**Serum metabolites of Simmental crossbred calves before long-distance road transport (negative-ion LC-MS)**

Serum was taken from about 8-month-old Simmental crossbred calves at the end of a 3-day commingling period on a farm, just before a 30-hour, roughly 3000 km road journey to a feedlot. These calves were the control pen, which did not receive the alkaline mineral water supplement. Small molecules were profiled by untargeted reverse-phase liquid chromatography–mass spectrometry in negative ion mode, which favours acids, bile acids and fatty acids.

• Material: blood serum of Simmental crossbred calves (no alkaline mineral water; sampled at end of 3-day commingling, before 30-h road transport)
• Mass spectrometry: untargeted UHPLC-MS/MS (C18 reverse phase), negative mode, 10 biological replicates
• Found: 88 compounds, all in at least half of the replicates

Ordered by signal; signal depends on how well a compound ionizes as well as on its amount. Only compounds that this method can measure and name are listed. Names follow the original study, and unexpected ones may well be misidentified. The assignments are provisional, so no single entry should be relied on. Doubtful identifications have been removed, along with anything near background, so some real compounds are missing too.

• Hippuric acid
• Glycocholic acid
• LPC 18:1
• Cholic acid
• PC 16:0_18:2
• Arachidonic acid
• Glycodeoxycholic acid
• PC 18:0_18:2
• Stearic acid
• Inositol
• Glycochenodeoxycholic acid
• LPC 18:0
• 12,13-DiHOME
• Palmitic acid
• LPC 16:1
• Docosahexaenoic acid
• Azelaic acid
• Indoxyl sulfate
• LPE 18:2
• LPC 17:0
• LPC 20:3
• 3-Hydroxybutyric acid
• Docosapentaenoic acid
• LPE 20:4
• LPC 22:5
• LPC 14:0
• Dodecanedioic acid
• LPE 18:0
• Indolelactic acid
• LPC 18:3
• FA 22:5
• EPA
• Adrenic acid
• Dihomo-gamma-linolenic acid
• Isovalerylglycine
• LPC 22:6
• Hexadecanedioic acid
• Deoxycholic acid
• Allantoin
• 4-Hydroxyphenyllactic acid
• FA 20:2
• FA 20:1
• LPC 20:5
• 2-Oxoglutaric acid
• Pseudouridine
• Citric acid
• Taurine
• 3-Methyl-2-oxobutanoic acid
• Arachidic acid
• Citrulline
• Thymidine
• 2-Hydroxyisocaproic acid
• Adipic acid
• 4-Ethylphenol
• 4-Methylcatechol
• Isobutyrylglycine
• Pentadecanoic acid
• PC 16:0_18:1
• Tiglylglycine
• PE 16:0_18:1
• Arginine
• Gluconic acid
• Malic acid
• Ornithine
• Acetylglycine
• PC O-16:0/20:4
• PC O-18:0/20:4
• Ethylmalonic acid
• Glutaric acid
• Kynurenic acid
• N-Acetylneuraminic acid
• Lithocholic acid
• LPC 18:2
• 2-Methylbutyric acid
• PE O-16:0_20:4
• Hydrocinnamic acid
• PC 16:0_16:0
• LPC 20:4
• Taurodeoxycholic acid
• 2-Aminoadipic acid
• Hexanoylglycine
• PE O-16:0_18:2
• CAR 16:0
• PC 18:0_18:3
• gamma-Glu-Leu
• N-Acetylaspartic acid
• 4-Pyridoxic acid
• Guanosine

Hippuric acid, the glycine conjugate of benzoic acid that ruminants form from plant phenolics in the diet, ranks first. Glycine-conjugated bile acids (glycocholic, glycodeoxycholic, glycochenodeoxycholic) rank high alongside lysophosphatidylcholines and free fatty acids. Ranks reflect signal, and ionization efficiency differs between compound classes.